Title: PA 18:1_18:1

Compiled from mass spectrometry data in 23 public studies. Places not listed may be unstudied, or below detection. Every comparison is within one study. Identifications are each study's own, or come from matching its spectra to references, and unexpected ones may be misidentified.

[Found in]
• cultured cells (Candida albicans): 2 studies
• HCT116 cells (Homo sapiens): 2 studies
• subcutaneous adipose tissue (Anser cygnoides): 1 study
• visceral adipose tissue (Anser cygnoides): 1 study
• brain (Bombus terrestris): 1 study
• CHO-K1 GS cells (Cricetulus griseus): 1 study
• CHO-K1 cells (Cricetulus griseus): 1 study
• CHO-S cells (Cricetulus griseus): 1 study
• CHO DG44 cells (Cricetulus griseus): 1 study
• CHO-DXB11 cells (Cricetulus griseus): 1 study
• MDA-MB-231 cells (Homo sapiens): 1 study
• Hep3B cells (Homo sapiens): 1 study
• in vitro-differentiated adipocytes (Homo sapiens): 1 study
• PANC-1 cells (Homo sapiens): 1 study
• SW1990 cells (Homo sapiens): 1 study
• cultured cells (Komagataella phaffii): 1 study
• larva (Lysiphlebia japonica): 1 study
• pupa (Lysiphlebia japonica): 1 study
• liver (Mus musculus): 1 study
• heart (Mus musculus): 1 study
• skin (Mus musculus): 1 study
• intestinal contents (Mus musculus): 1 study
• intestinal contents (Mus musculus with Escherichia coli): 1 study
• inguinal white adipose tissue (Mus musculus): 1 study
• gonadal white adipose tissue (Mus musculus): 1 study
• bone marrow-derived megakaryocytes (Mus musculus): 1 study
• megakaryocytes (Mus musculus): 1 study
• subcutaneous adipose tissue (Ovis aries): 1 study
• omental adipose tissue (Ovis aries): 1 study
• inguinal white adipose tissue (Rattus norvegicus): 1 study
• backfat (Sus scrofa): 1 study
• liver (Sus scrofa): 1 study
• larva (Tenebrio molitor): 1 study
• berry (Vitis vinifera): 1 study
• cultured cells (Yarrowia lipolytica): 1 study

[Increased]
• day 3 vs day 1 of megakaryocyte differentiation — megakaryocytes differentiated in culture with thrombopoietin from bone marrow cells of C57BL/6J mice — 16x (n=3)
• day 7 vs day 1 of megakaryocyte differentiation — megakaryocytes differentiated in culture with thrombopoietin from bone marrow cells of C57BL/6J mice — 16x (n=3)
• day 7 thrombopoietin culture vs freshly isolated day 0 — megakaryocytes from bone marrow of C57BL/6J mice — 6.8x (n=3)

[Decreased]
• Triacsin C vs DMSO vehicle, both 7 days with thrombopoietin — megakaryocytes from bone marrow of C57BL/6J mice — 1.6x (n=3)